Culture-medium metabolites of human Ect1/E6E7 ectocervical cells exposed to live Gardnerella vaginalis versus unexposed cells

Ect1/E6E7 is an immortalized human ectocervical epithelial cell line. The cells were exposed to live Gardnerella vaginalis for 24 hours, and their culture medium was compared with that of unexposed cells. G. vaginalis is the signature anaerobe of bacterial vaginosis and disrupts the cervicovaginal epithelial barrier and triggers inflammation.

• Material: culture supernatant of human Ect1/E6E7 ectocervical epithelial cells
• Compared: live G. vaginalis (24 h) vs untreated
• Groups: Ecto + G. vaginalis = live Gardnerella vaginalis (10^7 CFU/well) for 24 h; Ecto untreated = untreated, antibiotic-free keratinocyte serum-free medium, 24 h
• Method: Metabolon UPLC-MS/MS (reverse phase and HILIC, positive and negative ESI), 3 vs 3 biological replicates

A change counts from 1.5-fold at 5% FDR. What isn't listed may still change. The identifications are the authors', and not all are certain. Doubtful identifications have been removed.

Of 170 compounds compared, 16 were higher and 1 lower in “Ecto + G. vaginalis” than in “Ecto untreated”.

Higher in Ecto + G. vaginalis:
• N-Acetylaspartic acid | 14x, 3/3 agree
• 2-Hydroxy-3-methylbutyric acid | 11x, 3/3 agree
• Guanosine | 8.7x, 3/3 agree
• N-Acetylglutamic acid | 8.2x, 3/3 agree
• 3'-AMP | 4.3x, 3/3 agree
• N-Lactoylleucine | 3.5x, 3/3 agree
• N-Lactoylvaline | 3.1x, 3/3 agree
• Glycerophosphoethanolamine | 2.9x, 3/3 agree
• Glycerophosphoglycerol | 2.6x, 3/3 agree
• Dihydroorotic acid | 2.5x, 3/3 agree
• Cysteine-glutathione disulfide | 2.4x, 3/3 agree
• CMP | 2.3x, 3/3 agree
• Malic acid | 1.8x, 3/3 agree
• Inosine | 1.8x, 3/3 agree
• Cyclo(His-Pro) | 1.6x, 2/2 agree

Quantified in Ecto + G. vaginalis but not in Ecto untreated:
• 2-Hydroxyisocaproic acid | 3/3 replicates

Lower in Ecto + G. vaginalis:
• 5'-Methylthioadenosine | 3.8x, 3/3 agree

Higher levels of N-acetylated amino acids, N-lactoyl amino acids, branched-chain hydroxy acids and nucleosides such as guanosine and inosine stand out in exposed cultures. 5'-Methylthioadenosine, a by-product of polyamine synthesis, falls. Some of the rise in nucleosides and other intracellular compounds may reflect damage to epithelial cells by the bacterium.